Metabolites detected in negative ion mode in cured tobacco leaf powder, untreated and after enzyme–bacterium fermentation

Cured leaves of the tobacco cultivar KRK26 were ground to a fine powder. Part of the powder was pretreated with amylase and fermented with the bacterium Cytobacillus oceanisediminis C4, a process meant to improve the sensory quality of heat-not-burn tobacco; the rest was kept as an untreated control. Methanol extracts were screened by targeted LC-MS/MS against a library of known metabolites, and this list covers compounds seen in negative ion mode across both treated and untreated powder.

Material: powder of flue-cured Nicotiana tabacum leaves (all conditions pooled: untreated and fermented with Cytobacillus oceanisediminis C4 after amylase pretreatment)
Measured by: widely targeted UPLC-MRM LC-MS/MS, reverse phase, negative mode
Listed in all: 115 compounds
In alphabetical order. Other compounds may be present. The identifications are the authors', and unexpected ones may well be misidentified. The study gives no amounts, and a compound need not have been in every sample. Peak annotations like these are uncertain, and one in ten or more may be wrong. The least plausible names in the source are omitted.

1-Caffeoyl-beta-D-glucose (tentative)
1-O-Feruloyl-beta-D-glucose
1-O-p-Coumaroyl-beta-D-glucose
12,13-DiHOME
12-OPDA
13-HODE (tentative)
13-Hydroxyoctadecatrienoic acid
13-OxoODE
2,4-Di(2-methylbutanoyl)-3-(3-methylpentanoyl)sucrose 6'-O-acetate (tentative)
2,4-Di(2-methylbutanoyl)-3-(3-methylpentanoyl)sucrose 6-O-acetate (tentative)
2-Hydroxyglutaric acid
2-Isopropylmalic acid
2-Oxoglutaric acid
3,4-Dihydroxybenzaldehyde
3,5-Dicaffeoylquinic acid
3-(2-Methylbutanoyl)-2,4-di(isovaleryl)sucrose
3-(2-Methylbutanoyl)-2,4-di(isovaleryl)sucrose 1'-O-acetate (tentative)
3-(2-Methylbutanoyl)-2,4-di(isovaleryl)sucrose 6'-O-acetate (tentative)
3-Dehydroshikimic acid
3-Isopropylmalic acid (tentative)
3-Methyl-2-oxobutanoic acid
3-O-p-Coumaroylquinic acid
3-Phosphoglyceric acid
4,5-Dicaffeoylquinic acid (tentative)
4-Hydroxybenzaldehyde
4-Hydroxybenzoic acid
4-p-Coumaroylquinic acid
5-p-Coumaroylquinic acid
9,10,11-Trihydroxy-12-octadecenoic acid
9,10,13-TriHOME
9,12,13-Trihydroxy-10,15-octadecadienoic acid
9-HODE (tentative)
9-HOTrE
9-OxoODE
Abscisic acid
alpha-Linolenic acid
Arabinose
Arachidic acid
Ascorbic acid
Azelaic acid
Benzyl glucoside
Caffeic acid
Chlorogenic acid (tentative)
cis-Aconitic acid
Citric acid
Cryptochlorogenic acid (tentative)
Esculetin
FA 16:1 (tentative)
FA 18:2 (tentative)
Ferulic acid (tentative)
Ferulic acid 4-O-glucoside
Fructose
Fructose 6-phosphate (tentative)
Fumaric acid
Galactinol
Galactose
Galacturonic acid (tentative)
Gluconic acid
Glucose
Glucose 1-phosphate (tentative)
Glucose 6-phosphate (tentative)
Glyceric acid
Glycerophosphoinositol
Inositol
Isochlorogenic acid B (tentative)
Isocitric acid
Jasmonoylisoleucine
Kaempferol
Kaempferol 3-O-rutinoside (tentative)
Lactic acid
Lignoceric acid
Linoleic acid (tentative)
LPG 16:0
LPI 18:3
Malic acid
Malonic acid
Maltose
Mannitol
Mannose
N-Acetylglutamic acid
N-Feruloyloctopamine
Neochlorogenic acid (tentative)
Orotic acid
Oxalic acid
Palmitic acid
Palmitoleic acid (tentative)
Pentadecanoic acid
Phenylacetic acid
Phenylpyruvic acid
Phytic acid
Protocatechuic acid (tentative)
Pseudouridine
Pyroglutamic acid
Quinic acid
Quinolinic acid
Raffinose
Ribose
Salicylic acid
Salicylic acid 2-O-glucoside
Shikimic acid
Sinapic acid
Stearic acid
Succinic acid (tentative)
Sucrose
Syringic acid
Threonic acid
Tryptophan
UMP
Uracil
Uridine
Vanillic acid
Vanillin
Xanthine
Xanthosine
Xylose

Many entries are typical of Solanaceae leaf, including caffeoyl- and coumaroylquinic acids such as chlorogenic acid and its isomers, acylated sucrose esters secreted by tobacco leaf hairs, and oxidised C18 fatty acids (HODEs, oxoODEs, trihydroxy-octadecenoic acids). Sugars, sugar phosphates and citric-cycle acids are also listed. Because the list pools fermented and unfermented material, some compounds may come from the added bacterium or the amylase digestion of starch rather than the leaf itself.